Ethyl hexanoate

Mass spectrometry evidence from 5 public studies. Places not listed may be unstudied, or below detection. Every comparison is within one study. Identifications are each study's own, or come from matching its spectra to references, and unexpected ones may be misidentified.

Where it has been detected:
* fruit (Cucumis melo) — 1 study
* cheese (Ovis aries with Penicillium roqueforti) — 1 study
* wine (Vitis vinifera with Saccharomyces cerevisiae with Torulaspora delbrueckii with Lachancea thermotolerans with Pichia kluyveri with Metschnikowia pulcherrima with Starmerella bacillaris with Kazachstania aerobia) — 1 study
* wine (Vitis vinifera with Saccharomyces cerevisiae) — 1 study

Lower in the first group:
* model smear-ripened cheese made from pasteurized cow's milk with a defined yeast and bacterial community | Debaryomyces hansenii omitted vs complete community, day 24 | 5.4× (n=3, technical repeats)